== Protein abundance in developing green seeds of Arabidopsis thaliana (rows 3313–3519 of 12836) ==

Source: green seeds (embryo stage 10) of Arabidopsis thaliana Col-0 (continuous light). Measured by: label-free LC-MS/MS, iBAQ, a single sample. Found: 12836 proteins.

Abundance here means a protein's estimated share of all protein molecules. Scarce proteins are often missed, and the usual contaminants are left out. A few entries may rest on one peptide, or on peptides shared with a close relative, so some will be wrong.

gene	protein_name	share (ppm)
CLSC5	Probable methyltransferase At1g29790	27
At2g19340	Uncharacterized protein At2g19340	27
TIC62	Protein TIC 62, chloroplastic	27
COG3	Conserved oligomeric Golgi complex subunit 3	27
AHL3	AT-hook motif nuclear-localized protein 3	27
ICDH	Peroxisomal isocitrate dehydrogenase [NADP]	27
SPPA	Serine protease SPPA, chloroplastic	27
At5g24130	Polypyrimidine tract-binding-like protein	27
At1g66680	AR401	27
EGY2	Probable zinc metalloprotease EGY2, chloroplastic	27
NCER1	Neutral ceramidase 1	27
B3GALT12	Probable beta-1,3-galactosyltransferase 12	27
At3g13224	Uncharacterized protein At3g13224	27
LRS1		27
CPK29	Calcium-dependent protein kinase 29	27
BOLA2	Protein BOLA2	27
SCL30	Serine/arginine-rich SC35-like splicing factor SCL30	27
AT3G56750		27
At1g72640	At1g72640	27
At4g23620	Ribosomal protein L25/Gln-tRNA synthetase, anti-codon-binding domain-containing protein	27
RH46	DEAD-box ATP-dependent RNA helicase 46	27
At2g44560	Endoglucanase 14	27
RABG3E	Ras-related protein RABG3e	26
PAE8	Pectin acetylesterase 8	26
HMGB1	High mobility group B protein 1	26
HMG2	3-hydroxy-3-methylglutaryl-coenzyme A reductase 2	26
DEK1	DEK domain-containing chromatin-associated protein 1	26
U2A'	U2 small nuclear ribonucleoprotein A'	26
At2g26730	Probable inactive receptor kinase At2g26730	26
At5g64460	Phosphoglycerate mutase-like protein 1	26
GAUT1	Polygalacturonate 4-alpha-galacturonosyltransferase	26
PYR1	Abscisic acid receptor PYR1	26
At1g10510	Emb2004	26
AT4G15020		26
At1g21770	Acyl-CoA N-acyltransferases (NAT) superfamily protein	26
IPI:F1		26
PRMT11	Protein arginine N-methyltransferase 1.1	26
RPS5B	Small ribosomal subunit protein uS7y	26
RH52	DEAD-box ATP-dependent RNA helicase 52	26
IMPA6	Importin subunit alpha-6	26
At1g28540	(thale cress) hypothetical protein	26
At4g37300	(thale cress) hypothetical protein	26
CSN1	COP9 signalosome complex subunit 1	26
HIPL2	HIPL2 protein	26
UXS5	UDP-glucuronic acid decarboxylase 5	26
At1g31160	HINT 2	26
ADT1	Arogenate dehydratase/prephenate dehydratase 1, chloroplastic	26
SKP1B	SKP1-like protein 1B	26
At5g49900	Non-lysosomal glucosylceramidase	26
VPS32.2	Vacuolar protein sorting-associated protein 32 homolog 2	26
TMN2	Transmembrane 9 superfamily member 2	26
At3g54760	Dentin sialophosphoprotein-like protein	26
At1g17490	At1g17490/F1L3_4	26
RPS17C	Small ribosomal subunit protein eS17x	26
RAD23B	Ubiquitin receptor RAD23b	26
PDS5A	Sister chromatid cohesion protein PDS5 homolog A	26
NUP54	Nuclear pore complex protein NUP54	26
GRV2	DnaJ homolog subfamily C GRV2	26
CLH2	Chlorophyllase-2	26
At5g19050	Uncharacterized protein	26
NDC1	Alternative NAD(P)H-ubiquinone oxidoreductase C1, chloroplastic/mitochondrial	26
At5g48335	At5g48335	26
TIG	Trigger factor-like protein TIG, Chloroplastic	26
WAV2	Alpha/beta hydrolase domain-containing protein WAV2	26
EIF2A	Eukaryotic translation initiation factor 2 subunit alpha	26
DRT100	DNA damage-repair/toleration protein DRT100	26
CLASP	CLIP-associated protein	26
UPL3	E3 ubiquitin-protein ligase UPL3	26
CML50	Probable calcium-binding protein CML50	26
At4g36530	AT4G36530 protein	26
At2g43780	At2g43780/F18O19.11	26
At5g23920	DUF7733 domain-containing protein	26
CYSD2	Bifunctional L-3-cyanoalanine synthase/cysteine synthase D2	26
At4g16563	Probable aspartyl protease At4g16563	26
At1g33700	Non-lysosomal glucosylceramidase	26
GRDP1	Glycine-rich domain-containing protein 1	26
PRF3	Profilin-3	26
DEGP8	Protease Do-like 8, chloroplastic	26
At5g18200	ADP-glucose phosphorylase	26
At1g13730	At1g13730	26
NIFU1	NifU-like protein 1, chloroplastic	26
DMS3	Protein DEFECTIVE IN MERISTEM SILENCING 3	26
At5g62210	Embryo-specific protein 3	26
TIC100	Protein TIC 100	26
CLPP2	ATP-dependent Clp protease proteolytic subunit 2, mitochondrial	26
ARAC5	Rac-like GTP-binding protein ARAC5	26
FOLD1	Bifunctional protein FolD 1, mitochondrial	26
GAUT11	Hexosyltransferase GAUT11	26
At1g05270	(thale cress) hypothetical protein	26
EMB2768	Tyrosine--tRNA ligase, chloroplastic/mitochondrial	26
REP	Rab escort protein 1	26
BGAL7	Beta-galactosidase 7	26
COG7	Conserved oligomeric Golgi complex subunit 7	26
TRM9	tRNA (carboxymethyluridine(34)-5-O)-methyltransferase	25
SEC5A	Exocyst complex component SEC5A	25
At1g06440	(thale cress) hypothetical protein	25
VHA-B2	V-type proton ATPase subunit B2	25
GAE1	UDP-glucuronate 4-epimerase 1	25
CSI1	Protein CELLULOSE SYNTHASE INTERACTIVE 1	25
At1g69250	Uncharacterized protein	25
At1g75510	At1g75700	25
SYP22	Syntaxin-22	25
At1g80930	At1g80930/F23A5_23	25
At2g32030	Acyl-CoA N-acyltransferases (NAT) superfamily protein	25
AT5G58740		25
At5g61240	Cf-5 disease resistance protein-like	25
At3g17160	At3g17160	25
RH53	DEAD-box ATP-dependent RNA helicase 53, mitochondrial	25
At1g06690	Uncharacterized oxidoreductase At1g06690, chloroplastic	25
FAD7	sn-2 acyl-lipid omega-3 desaturase (ferredoxin), chloroplastic	25
At3g60450	Phosphoglycerate mutase family protein	25
CKA2	Casein kinase II subunit alpha-2	25
FMOGS-OX5	Flavin-containing monooxygenase FMO GS-OX5	25
PAF2	Proteasome subunit alpha type-1-B	25
RPL24A	Large ribosomal subunit protein eL24z	25
P4H7	Probable prolyl 4-hydroxylase 7	25
At5g24260	At5g24260	25
SYNO	Asparagine--tRNA ligase, chloroplastic/mitochondrial	25
PSP	Phosphoserine phosphatase, chloroplastic	25
AT1G03220		25
BASS2	Sodium/pyruvate cotransporter BASS2, chloroplastic	25
At3g07170	AT3G07170 protein	25
ACT11	Actin-11	25
TRX5	Thioredoxin H5	25
HY5	Transcription factor HY5	25
RGTA1	Geranylgeranyl transferase type-2 subunit alpha 1	25
AT4G16060		25
NUP50B	Nuclear pore complex protein NUP50B	25
RABE1A	Ras-related protein RABE1a	25
ENDO4	Endonuclease 4	25
PP2AA3	Serine/threonine-protein phosphatase 2A 65 kDa regulatory subunit A gamma isoform	25
NDL2	Protein NDL2	25
At2g24830	Zinc finger CCCH domain-containing protein 22	25
RPS11B	Small ribosomal subunit protein uS17y	25
PAT24	Protein S-acyltransferase 24	25
At5g23535	(thale cress) hypothetical protein	25
NRPB5A	DNA-directed RNA polymerases II and IV subunit 5A	25
At1g29850	Uncharacterized protein	25
HDA19	Histone deacetylase 19	25
RPN13	26S proteasome regulatory subunit RPN13	25
SEC24C	Protein transport protein SEC24 C	25
At4g36210	Transmembrane/coiled-coil protein (DUF726)	25
COG8	Conserved oligomeric Golgi complex subunit 8	25
UBC1	Ubiquitin-conjugating enzyme E2 1	25
VAMP713	Vesicle-associated membrane protein 713	25
ATG7	Ubiquitin-like modifier-activating enzyme atg7	25
RALFL34	Protein RALF-like 34	25
PDV2	Plastid division protein PDV2	25
At5g42720	Beta-1,3-glucanase-like protein	25
MPK4	Mitogen-activated protein kinase 4	25
At2g20690	Riboflavin synthase	25
SDR2b	Short-chain dehydrogenase/reductase 2b	25
At5g39110	Germin-like protein subfamily 1 member 14	25
GB1	Guanine nucleotide-binding protein subunit beta	25
At2g36885	Expressed protein	25
At5g09390	OCRE domain-containing protein	25
HIPP26	Heavy metal-associated isoprenylated plant protein 26	25
FAO4A	Long-chain-alcohol oxidase FAO4A	25
At1g25375	Metallo-hydrolase/oxidoreductase superfamily protein	25
TPS5	Alpha,alpha-trehalose-phosphate synthase [UDP-forming] 5	25
DRT101	Phosphoacetylglucosamine mutase	25
LUH	Transcriptional corepressor LEUNIG_HOMOLOG	25
BG1	Probable glucan endo-1,3-beta-glucosidase BG1	25
SEOA	Protein SIEVE ELEMENT OCCLUSION A	25
At5g58030	Trafficking protein particle complex subunit	25
NDB2	External alternative NAD(P)H-ubiquinone oxidoreductase B2, mitochondrial	25
TIM9	Mitochondrial import inner membrane translocase subunit TIM9	25
CYP28	Peptidyl-prolyl cis-trans isomerase CYP28, chloroplastic	25
At1g61900	Uncharacterized GPI-anchored protein At1g61900	25
At1g80030	AT1G80030 protein	24
At1g72480	Uncharacterized protein At1g72480	24
AKHSDH2	Bifunctional aspartokinase/homoserine dehydrogenase 2, chloroplastic	24
APY1	Apyrase 1	24
At4g00872	Plant invertase/pectin methylesterase inhibitor superfamily protein	24
At1g36730	Probable eukaryotic translation initiation factor 5-1	24
RH37	DEAD-box ATP-dependent RNA helicase 37	24
IQD31	Protein IQ-DOMAIN 31	24
AT5G62350		24
AT4G39960		24
DBR1	Lariat debranching enzyme	24
UKL1	Uridine/cytidine kinase UKL1, chloroplastic	24
At5g10460	At5g10460	24
At1g03030	(thale cress) hypothetical protein	24
RABA2A	Ras-related protein RABA2a	24
At5g64816	Uncharacterized protein At5g64816	24
PRA1D	PRA1 family protein D	24
At3g27230	At3g27230	24
HERK1	Receptor-like protein kinase HERK 1	24
RPL18	Large ribosomal subunit protein uL18c	24
SMD3A	Small nuclear ribonucleoprotein SmD3a	24
CYP71B37	Cytochrome P450 71B37	24
At1g11090	(thale cress) hypothetical protein	24
RRA2	Arabinosyltransferase RRA2	24
KINB2	SNF1-related protein kinase regulatory subunit beta-2	24
At1g03350	BSD domain-containing protein	24
At5g67130	PI-PLC X domain-containing protein At5g67130	24
At2g42710	Uncharacterized protein At2g42710	24
HDA15	Histone deacetylase 15	24
CSP3	Cold shock domain-containing protein 3	24
PP2AB2	Serine/threonine protein phosphatase 2A 55 kDa regulatory subunit B beta isoform	24
TTG1	Protein TRANSPARENT TESTA GLABRA 1	24
At2g02400	NAD(P)-binding Rossmann-fold superfamily protein	24
DIR23	Dirigent protein 23	24
At5g01010	Uncharacterized protein At5g01010	24
At2g44310	(thale cress) hypothetical protein	24
RPS6	Small ribosomal subunit protein bS6c	24
At1g04290	(thale cress) hypothetical protein	24